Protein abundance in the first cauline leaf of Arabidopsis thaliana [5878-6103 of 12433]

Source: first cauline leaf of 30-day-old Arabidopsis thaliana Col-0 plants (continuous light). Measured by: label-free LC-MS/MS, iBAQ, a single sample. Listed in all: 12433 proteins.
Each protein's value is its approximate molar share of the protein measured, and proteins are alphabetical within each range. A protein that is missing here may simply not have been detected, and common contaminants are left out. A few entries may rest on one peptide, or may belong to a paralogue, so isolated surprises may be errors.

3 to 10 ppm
ABCA5, ABC transporter A family member 5
ACR3, ACT domain-containing protein ACR3
ACS12, Probable aminotransferase ACS12
AERO2, Endoplasmic reticulum oxidoreductin-2
AGT3, Alanine--glyoxylate aminotransferase 2 homolog 2, mitochondrial
AHL11, AT-hook motif nuclear-localized protein 11
AHL9, AT-hook motif nuclear-localized protein 9
ALG9, Alpha-1,2-mannosyltransferase ALG9
ALIS1, ALA-interacting subunit 1
AMSH3, AMSH-like ubiquitin thioesterase 3
AP3BA, AP3-complex subunit beta-A
APUM2, Pumilio homolog 2
At1g01725, Uncharacterized protein
At1g02360, Glycoside hydrolase family 19 catalytic domain-containing protein
At1g04990, Zinc finger CCCH domain-containing protein 3
At1g06740, (thale cress) hypothetical protein
At1g15280, Uncharacterized protein At1g15280
At1g18700, DNAJ heat shock N-terminal domain-containing protein
At1g20540, Transducin/WD40 repeat-like superfamily protein
At1g21370, (thale cress) hypothetical protein
At1g22200, Endoplasmic reticulum vesicle transporter protein
At1g24000, Uncharacterized protein At1g24000
At1g27430, GYF domain-containing protein
At1g27900, Probable pre-mRNA-splicing factor ATP-dependent RNA helicase DEAH4
At1g30540, N-acetyl-D-glucosamine kinase
At1g31020, Thioredoxin O2, mitochondrial
At1g31940, Cystic fibrosis transmembrane conductance regulator
At1g33290, P-loop containing nucleoside triphosphate hydrolases superfamily protein
At1g43900, Probable protein phosphatase 2C 11
At1g48950, Uncharacterized protein
At1g51410, NAD-dependent epimerase/dehydratase domain-containing protein
At1g52320, Kinesin-like protein
At1g68070, RING-type E3 ubiquitin transferase
At1g77700, Pathogenesis-related thaumatin superfamily protein
At2g04650, Uncharacterized protein
At2g15220, Plant basic secretory protein (BSP) family protein
At2g18340, Late embryogenesis abundant domain-containing protein / LEA domain-containing protein
At2g21590, Probable glucose-1-phosphate adenylyltransferase large subunit, chloroplastic
AT2G23300
At2g24440, (thale cress) hypothetical protein
At2g27360, GDSL esterase/lipase At2g27360
At2g32850, non-specific serine/threonine protein kinase
At2g33180, (thale cress) hypothetical protein
At2g35900, Mal d 1-associated protein
At2g37160, Uncharacterized protein At2g37160
At2g37230, Large ribosomal subunit protein mL102 (rPPR5)
At2g38580, Mitochondrial ATP synthase D chain-related protein
At2g39400, Serine aminopeptidase S33 domain-containing protein
At2g40280, Probable methyltransferase PMT23
At2g46900, AT2G46900 protein
At2g47370, Calcium-dependent phosphotriesterase superfamily protein
At3g01930, Major facilitator superfamily protein
At3g03340, Uncharacterized protein At3g03340
At3g05520, F-actin-capping protein subunit alpha
At3g07660, Flocculation protein (DUF1296)
At3g09800, Coatomer subunit zeta-2
At3g14220, GDSL esterase/lipase At3g14220
AT3G15480
At3g15710, signal peptidase I
At3g19950, E3 ubiquitin-protein ligase RING1-like
At3g23760, (thale cress) hypothetical protein
AT3G26780
At3g27390, Uncharacterized membrane protein At3g27390
At3g28670, At3g28670
At3g44190, FAD/NAD(P)-binding oxidoreductase family protein
At3g50560, AT3g50560/T20E23_160
At3g57340, J domain-containing protein
AT3G58110
At3g62550, Adenine nucleotide alpha hydrolases-like superfamily protein
At4g02630, non-specific serine/threonine protein kinase
At4g04750, Sugar transporter ERD6-like 14
At4g10360, AT4G10360 protein
At4g15010, AT4G15010 protein
At4g15420, Ubiquitin fusion degradation UFD1 family protein
At4g16580, Probable protein phosphatase 2C 55
At4g20790, Protein kinase domain-containing protein
At4g24175, Uncharacterized protein
At4g24270, RRM domain-containing protein
At4g24340, At4g24340
At4g24880, Snurportin-1
At4g26130, AT4g26130/F20B18_240
At4g27720, Molybdate-anion transporter
At4g32680, Transmembrane protein
At4g33400, Dem-like protein
At4g36180, Probable LRR receptor-like serine/threonine-protein kinase At4g36180
At4g37020, Uncharacterized protein
At4g37820, Transmembrane protein
At4g38640, Choline transporter-like protein
At5g04060, Probable methyltransferase PMT7
At5g18460, Neprosin PEP catalytic domain-containing protein
At5g22120, Uncharacterized protein At5g22120
At5g25240, Stress induced protein
At5g26330, At5g26330
At5g27450, Mevalonate kinase
At5g37070, (thale cress) hypothetical protein
AT5G41120
At5g43450, 1-aminocyclopropane-1-carboxylate oxidase homolog 10
At5g50110, (thale cress) hypothetical protein
At5g50150, AT5G50150 protein
At5g50380, Exocyst subunit Exo70 family protein
At5g53330, (thale cress) hypothetical protein
At5g53800, Uncharacterized protein
At5g58880, LRR protein
At5g60590, Threonylcarbamoyl-AMP synthase
At5g63410, Protein kinase domain-containing protein
At5g63440, UPF0235 protein At5g63440
At5g65910, BSD domain-containing protein
At5g66950, Uncharacterized protein At5g66950
ATP6-2, ATP synthase subunit a-2
B'THETA, Serine/threonine protein phosphatase 2A 57 kDa regulatory subunit B' theta isoform
BAG3, BAG family molecular chaperone regulator 3
BBD2, Bifunctional nuclease 2
BHLH111, Transcription factor bHLH111
BLH1, BEL1-like homeodomain protein 1
BRM, ATP-dependent helicase BRM
C50, Chaperone protein dnaJ 50
CBSDUF6, DUF21 domain-containing protein At4g33700
CDC48E, Cell division control protein 48 homolog E
CHX20, Cation/H(+) antiporter 20
CKL11, Casein kinase 1-like protein 11
CKL5, Casein kinase 1-like protein 5
CPK12, Calcium-dependent protein kinase 12
CPLS1, ATP-dependent Clp protease adapter protein CLPS1, chloroplastic
CRCK3, Calmodulin-binding receptor-like cytoplasmic kinase 3
CRK14, Cysteine-rich receptor-like protein kinase 14
CRK4, CDPK-related kinase 4
CRWN2, Protein CROWDED NUCLEI 2
CRWN3, Protein CROWDED NUCLEI 3
CUV, Pre-mRNA-splicing factor ATP-dependent RNA helicase DEAH7
CWINV3, Beta-fructofuranosidase, insoluble isoenzyme CWINV3
CYP65, Peptidyl-prolyl cis-trans isomerase CYP65
DEGP9, Protease Do-like 9
EAP3, Protein ENDOPLASMIC RETICULUM-ARRESTED PEN3
EDR2, Protein ENHANCED DISEASE RESISTANCE 2
EIF4B3, Eukaryotic translation initiation factor 4B3
ELD1, Glycosyltransferase-like KOBITO 1
ELF5A-1, Eukaryotic translation initiation factor 5A-1
ELF9
EMB2001, GTP-binding protein At2g22870
EMB506, Ankyrin repeat domain-containing protein EMB506, chloroplastic
EML1, Protein EMSY-LIKE 1
EXA1, Protein ESSENTIAL FOR POTEXVIRUS ACCUMULATION 1
EXPA8, Expansin-A8
FBP1, Folate-binding protein 1
FLOT2, Flotillin-like protein 2
FLZ6, FCS-Like Zinc finger 6
FPF1, Flowering-promoting factor 1
GAUT10, Probable galacturonosyltransferase 10
GAUT8, Galacturonosyltransferase 8
GCS1, Mannosyl-oligosaccharide glucosidase GCS1
GNAT3, GCN5-related N-acetyltransferase 3, chloroplastic
HDA6, Histone deacetylase 6
HMGB7, High mobility group B protein 7
HSCB, Iron-sulfur cluster co-chaperone protein HscB homolog
HXK3, Hexokinase-3
ING2, PHD finger protein ING2
IP5P15, Type II inositol polyphosphate 5-phosphatase 15
IRX10, Probable beta-1,4-xylosyltransferase IRX10
KAKU4, Protein KAKU4
KIP, Protein KINKY POLLEN
LCV2, Protein LIKE COV 2
LYK5, Protein LYK5
MES17, Methylesterase 17
MKK3, Mitogen-activated protein kinase kinase 3
MOCS3, Adenylyltransferase and sulfurtransferase MOCS3
MTACP1, Acyl carrier protein 1, mitochondrial
MTERF8, Transcription termination factor MTERF8, chloroplastic
ndhT, NAD(P)H-quinone oxidoreductase subunit T, chloroplastic
NFD2, Protein NUCLEAR FUSION DEFECTIVE 2
NPF1.2, Protein NRT1/ PTR FAMILY 1.2
NRPB10, DNA-directed RNA polymerases II, IV and V subunit 10
NTL9, Protein NTM1-like 9
NUP214, Nuclear pore complex protein NUP214
NUP54, Nuclear pore complex protein NUP54
OFUT1, O-fucosyltransferase 1
OSCA1.2, Hyperosmolality-gated Ca2+ permeable channel 1.2
P4H3, Probable prolyl 4-hydroxylase 3
PAT18, Protein S-acyltransferase 18
PCR5, Protein PLANT CADMIUM RESISTANCE 5
PER29, Peroxidase 29
PEX1, Peroxisomal ATPase PEX1
PGL1, Probable 6-phosphogluconolactonase 1
PHB4, Prohibitin-4, mitochondrial
PHT4;4, Ascorbate transporter, chloroplastic
PHYL1.1, Phytolongin Phyl1.1
PME41, Probable pectinesterase/pectinesterase inhibitor 41
PNM1, Small ribosomal subunit protein mL104 (rPPR9)
PNSB3, Photosynthetic NDH subunit of subcomplex B 3, chloroplastic
POT7, Potassium transporter 7
PSY1, Phytoene synthase 1, chloroplastic
PUP14, Purine permease 14
PURU2, Formyltetrahydrofolate deformylase 2, mitochondrial
PUX11, Plant UBX domain-containing protein 11
PUX13, Plant UBX domain-containing protein 13
QCT, Glutaminyl-peptide cyclotransferase
RBL15, Rhomboid-like protein 15
RH24, DEAD-box ATP-dependent RNA helicase 24
RLP29, Receptor like protein 29
RNL, tRNA ligase 1
RPL21M, Large ribosomal subunit protein bL21m
RPN3B, 26S proteasome non-ATPase regulatory subunit 3 homolog B
RPP2D, Large ribosomal subunit protein P2w
RS2Z32, Serine/arginine-rich splicing factor RS2Z32
SNX2B, Sorting nexin 2B
SPPL1, Signal peptide peptidase-like 1
STIPL1, Septin and tuftelin-interacting protein 1 homolog 1
SULTR1;2, Sulfate transporter 1.2
SULTR4;1, Sulfate transporter 4.1, chloroplastic
SWEETIE, Protein SWEETIE
TBL45, Protein trichome birefringence-like 45
TFCC, Tubulin-folding cofactor C
THO3, THO complex subunit 3
TMN6, Transmembrane 9 superfamily member 6
TON2, Probable serine/threonine-protein phosphatase 2A regulatory subunit B'' subunit TON2
TRANS11, Phospho-N-acetylmuramoyl-pentapeptide-transferase homolog
UBC35, Ubiquitin-conjugating enzyme E2 35
UGT73C5, UDP-glycosyltransferase 73C5
UKL1, Uridine/cytidine kinase UKL1, chloroplastic
ULP2B, Probable ubiquitin-like-specific protease 2B
URT1, UTP:RNA uridylyltransferase 1
VCC, Protein VASCULATURE COMPLEXITY AND CONNECTIVITY
VPS36, Vacuolar protein sorting-associated protein 36
VTL2, Vacuolar iron transporter homolog 2
WAK2, Wall-associated receptor kinase 2
WRKY1, WRKY transcription factor 1
YLS8, Thioredoxin-like protein YLS8